== Human fecal metabolites from young male seafarers before a six-month voyage (positive ion mode) ==

Stool samples were taken from healthy men aged 18 to 35 on the first day of a six-month sea voyage, as a baseline before prolonged shipboard life. Extracts were analysed by untargeted reverse-phase liquid chromatography–mass spectrometry in positive ion mode. Feces contain undigested dietary material, bile-derived compounds, and products of gut bacterial metabolism.

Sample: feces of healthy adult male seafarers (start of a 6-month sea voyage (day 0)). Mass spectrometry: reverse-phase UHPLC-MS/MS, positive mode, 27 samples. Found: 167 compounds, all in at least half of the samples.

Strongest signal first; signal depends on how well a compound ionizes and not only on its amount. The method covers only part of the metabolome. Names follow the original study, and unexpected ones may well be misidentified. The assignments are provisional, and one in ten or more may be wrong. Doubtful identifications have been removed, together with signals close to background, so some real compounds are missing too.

Stercobilin
5-Aminopentanoic acid
Glutamic acid
LPE 16:0
LPE 15:0
LPC 16:0
Pantothenic acid
Proline
i-Urobilin
gamma-Glu-Val
Citrulline
Lysine
Glycocholic acid
Val-Val
Thr-Val
Carnitine
Glycodeoxycholic acid
LPC 18:0
Leu-Val
Glu-Leu
Leu-Pro
Phe-Pro
Thr-Leu
Ile-Thr
Gly-Ile
Ile-Leu
LPE 18:1
Ala-Leu
Gly-Pro
N6-Acetyllysine
3-Oxocholic acid
Val-Leu
Ser-Ile
Glu-Ala
N-Acetyllysine
Thr-Ile
Gln-Leu
Choline
Sphinganine
Gly-Leu
Riboflavin
Gly-Val
LPE 18:0
SPB 16:0;O2
Uracil
Deoxyguanosine
N-Acetylputrescine
Thymine
Urocanic acid
Gln-Thr
Asn-Ile
7-Methylguanine
Adenosine
Aspartic acid
Ile-Lys
N-Acetylhistidine
Glutamine
Ile-Phe
GABA
gamma-Glu-Leu
Biliverdin
Ile-Tyr
N-Acetylornithine
Xanthine
Phe-Val
Ile-Glu
Leu-Ala
9-HODE
MG 18:2
CAR 18:0
Met-Pro
N-Acetylglutamic acid
MG 18:1
His-Ile
Asn-Val
LPC 18:1
Creatine
LPE 17:0
N-Acetylproline
Val-Phe
Gly-Phe
Ile-Gln
Methionine sulfoxide
Leu-Tyr
LPC 18:2
Histidine
Asp-Val
Ser-Val
Gly-Tyr
Histamine
LPE 16:1
Ile-Asp
Cadaverine
CAR 18:1
Ala-Tyr
Guanine
4-Pyridoxic acid
Indole-3-acetic acid
Leu-Arg
Indole-3-propionic acid
Met-Val
LPE 18:2
Asn-Leu
LPC 17:0
Ala-Phe
Asp-Phe
12,13-DiHOME
Leu-Trp
Docosahexaenoic acid | found in 25 of 27
Arachidonic acid
Ornithine
Taurine | found in 23 of 27
Ferulic acid
Cytosine
N-Acetylphenylalanine
MG 16:0
Phe-Lys
Leu-Glu
Enterolactone
CAR 2:0
Asn-Phe
alpha-Linolenic acid
Pro-Val
3-Methylhistidine
Phe-Gly
Ile-Pro
Indole-3-carboxaldehyde
Ser-Pro
Gly-Trp
Dihydrodaidzein
Asp-Trp
Indole
Asp-Tyr
Phe-Gln
Gly-Met
Ile-Trp
Ile-Asn
Pyridoxamine
Asp-Ile
Phenylacetylglutamine
N-Acetylleucine
FA 20:4 | found in 25 of 27
Gln-Ile
Docosapentaenoic acid | found in 21 of 27
3,4-Dihydroxyphenylacetic acid
N-Acetyltyrosine
Uric acid
2-Methylbutyrylcarnitine
Caffeine
N-Acetylaspartic acid
1,7-Dimethyluric acid
Ser-Leu
N-Acetyltryptophan
CAR 4:0
Leu-Gln
Hippuric acid
Indolelactic acid
LPC 15:0
Adrenic acid | found in 17 of 27
CAR 8:1
CAR 14:0 | found in 16 of 27
Glycoursodeoxycholic acid
CAR 10:0
Piperine
Catechin | found in 22 of 27
FA 20:3 | found in 14 of 27
CAR 8:0

Stercobilin, the bacterial breakdown product of bilirubin that gives stool its colour, leads the list, with urobilin and biliverdin also detected. 5-Aminopentanoic acid and cadaverine, both products of bacterial lysine breakdown, are present, as are many dipeptides from protein digestion and conjugated bile acids. Dietary markers such as caffeine, piperine, enterolactone and dihydrodaidzein show that the profile also reflects what the men ate.